**PC P-40:6**

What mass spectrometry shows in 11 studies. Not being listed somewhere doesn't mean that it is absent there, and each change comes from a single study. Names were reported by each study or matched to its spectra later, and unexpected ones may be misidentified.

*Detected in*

- blood plasma (Homo sapiens) | 2 studies
- heart (Mus musculus) | 2 studies
- liver (Canis lupus familiaris) | 1 study
- lung (Canis lupus familiaris) | 1 study
- lung (Canis lupus familiaris with Toxocara canis) | 1 study
- blood plasma (Gadus morhua) | 1 study
- skeletal muscle (Homo sapiens) | 1 study
- heart left ventricle (Homo sapiens) | 1 study
- blood plasma (Homo sapiens with Plasmodium falciparum) | 1 study

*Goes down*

- Taz knockout vs wild type, both on control chow, in heart of mice: 1.5× (n=6)
- nicotinamide riboside chow (8 weeks) vs control chow, Taz knockout, in heart of mice: 1.8× (n=6)
- FACS sorting vs directly pelleted, in thioglycollate-elicited peritoneal macrophages of 12-week-old C57BL/6 mice: 1.8× (n=5)